**Loss of pyruvate oxidase SpxB and the metabolome of Streptococcus pneumoniae D39**

A Streptococcus pneumoniae D39 mutant lacking spxB was compared with the wild type, both grown in chemically defined medium. SpxB converts pyruvate, phosphate and oxygen into acetyl phosphate and hydrogen peroxide, and it is the main source of both the peroxide pneumococcus releases and of ATP from acetate production.

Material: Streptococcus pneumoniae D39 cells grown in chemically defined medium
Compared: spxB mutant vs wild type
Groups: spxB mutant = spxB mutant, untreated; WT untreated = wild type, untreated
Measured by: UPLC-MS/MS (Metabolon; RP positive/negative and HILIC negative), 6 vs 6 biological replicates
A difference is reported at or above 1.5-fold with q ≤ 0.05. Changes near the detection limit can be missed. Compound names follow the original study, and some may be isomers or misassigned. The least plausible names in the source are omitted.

Of 151 compounds tested, 44 were higher and 43 lower in “spxB mutant” than in “WT untreated”.

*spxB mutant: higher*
Name	Fold	Replicates agreeing
Glutathione	60x	6/6
Acetyl-CoA	19x	6/6
UDP-N-acetylglucosamine	7.2x	6/6
UDP-N-acetylgalactosamine	7.1x	6/6
Biotin	4.6x	6/6
N-Acetylglucosamine 1-phosphate	4.5x	6/6
Pyruvic acid	4.5x	6/6
UDP-glucose	4.4x	6/6
Methionine	3.9x	6/6
UDP-galactose	3.9x	6/6
Riboflavin	3.7x	6/6
Glutathione disulfide	3.7x	6/6
2-Oxoglutaric acid	3.5x	6/6
Glycerol 3-phosphate	3.1x	6/6
Ribose 1-phosphate	3x	6/6
Pantothenic acid	2.7x	6/6
Orotic acid	2.7x	6/6
UMP	2.7x	6/6
dTDP	2.5x	6/6
Glyceric acid	2.5x	6/6
Uracil	2.5x	6/6
Thymine	2.4x	6/6
PRPP	2.3x	6/6
NAD+	2.3x	6/6
Pyridoxal	2.2x	6/6
Pyridoxal 5'-phosphate	2.2x	6/6
3-Hydroxydodecanoic acid	2.2x	6/6
Pyridoxamine 5'-phosphate	2x	6/6
Inosine	1.9x	6/6
Ribitol	1.9x	6/6
Guanosine	1.9x	6/6
Deoxyuridine	1.8x	6/6
Deoxyguanosine	1.8x	6/6
Xanthosine	1.8x	6/6
Guanine	1.8x	6/6
Uridine	1.8x	6/6
Phosphoserine	1.7x	6/6
Xanthosine 5'-monophosphate	1.7x	6/6
UDP	1.6x	6/6
Thymidine	1.6x	6/6
FA 14:1	1.6x	6/6
5'-Methylthioadenosine	1.5x	6/6

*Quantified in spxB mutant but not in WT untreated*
Metabolite	Replicates detected
gamma-Glu-Cys	5/6
Coenzyme A	6/6

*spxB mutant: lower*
Metabolite	Fold	Replicates agreeing
6-Phosphogluconic acid	130x	3/3
Glucose 6-phosphate	72x	2/2
Glucosamine 6-phosphate	61x	2/2
Hexose diphosphate	16x	6/6
Ala-Leu	15x	6/6
Galactose 1-phosphate	11x	5/5
Dihydroxyacetone phosphate	7.3x	6/6
Adenylosuccinic acid	6.9x	4/4
Glucose 1-phosphate	5.8x	6/6
Fumaric acid	4.9x	6/6
Ornithine	4.5x	6/6
Choline	4.5x	6/6
Lactic acid	4.4x	6/6
dADP	3.7x	6/6
Arginine	3.5x	6/6
Lysine	3.4x	6/6
Spermidine	3.2x	6/6
dAMP	3x	6/6
S-Adenosylmethionine	2.9x	6/6
dGMP	2.8x	6/6
Glutamine	2.8x	6/6
Phenyllactic acid	2.7x	6/6
3'-AMP	2.6x	6/6
Adenosine 2',3'-cyclic phosphate	2.6x	6/6
2-Hydroxy-3-methylbutyric acid	2.5x	6/6
2-Hydroxyisocaproic acid	2.5x	6/6
dTMP	2.4x	6/6
3'-UMP	2.4x	6/6
myo-Inositol	2.2x	6/6
LPG 18:1 (tentative)	2.2x	6/6
LPG 16:0 (tentative)	2.1x	6/6
Serine	2x	6/6
Malic acid	2x	6/6
Cytidine 2',3'-cyclic phosphate	1.8x	6/6
Pyridoxine	1.7x	6/6
Oleic acid or Vaccenic acid	1.7x	6/6
Proline	1.6x	6/6
Adenine	1.6x	6/6
Glycine	1.6x	6/6
3-Hydroxyoctanoic acid	1.6x	3/3
Histidine	1.5x	6/6

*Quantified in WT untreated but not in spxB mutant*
Metabolite	Replicates detected
IMP	6/6
Cystine	6/6

Reduced glutathione rises about 60-fold and methionine about 4-fold in the mutant, consistent with less oxidative damage when peroxide production is lost. Many sugar phosphates fall steeply, with 6-phosphogluconate, glucose 6-phosphate and glucosamine 6-phosphate down more than 60-fold, although ribose 1-phosphate rises.